**Arg-Trp**

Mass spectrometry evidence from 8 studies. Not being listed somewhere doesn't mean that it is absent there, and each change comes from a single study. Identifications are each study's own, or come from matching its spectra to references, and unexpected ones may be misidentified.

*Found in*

feces (Homo sapiens) — 2 studies
feces (Mus musculus) — 2 studies
cultured cells (Chlorella) — 1 study
liver (Eleutheronema tetradactylum) — 1 study
diabetic foot ulcer (Homo sapiens with Staphylococcus aureus) — 1 study

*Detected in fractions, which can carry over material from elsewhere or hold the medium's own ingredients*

cultured cells, culture medium (Lacticaseibacillus rhamnosus) — 1 study

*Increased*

conditioned MRS medium of Lacticaseibacillus rhamnosus M2b cultures | uric acid (6400 µmol/L, 48 h) vs MRS medium alone | 1.5× (n=6)